## Metabolites detected in human T47D breast cancer cells by HILIC negative-mode LC-MS

T47D is a hormone receptor-positive human breast cancer cell line that carries an activating PIK3CA mutation. Cell extracts were made in cold 80% methanol from parental cells, from a subline made resistant to the PI3Kα inhibitor alpelisib by dose escalation, and from an ATG7 knockout that cannot run canonical autophagy. Each was left untreated or given metformin, a mitochondrial complex I inhibitor, for 2 or 5 days. The names here were reported for all these samples together.

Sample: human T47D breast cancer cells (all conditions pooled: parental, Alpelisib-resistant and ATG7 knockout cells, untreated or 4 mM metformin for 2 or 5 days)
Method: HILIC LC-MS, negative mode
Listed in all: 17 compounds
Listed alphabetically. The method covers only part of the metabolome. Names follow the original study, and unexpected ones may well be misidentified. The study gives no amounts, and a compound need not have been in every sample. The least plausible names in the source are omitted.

2'-Deoxyinosine
3-Hydroxybutyric acid
3-Methyl-2-oxovaleric acid
Cholesterol sulfate
Glutamine
HexCer 18:1;O2/16:0
Lactic acid
Leucine
LPE 20:4
LPS 18:1
N-Acetylalanine
Pantothenic acid
Pyruvic acid
Threonine
Thymidine
Tryptophan
Xanthine

The names span amino acids, the glycolytic end products lactate and pyruvate, nucleosides and purine breakdown products such as 2'-deoxyinosine, thymidine and xanthine, and a few lipids, including cholesterol sulfate, a hexosylceramide and lysophospholipids. Because treated and untreated cells were pooled, the list shows what was detected, not how much of each compound each condition holds.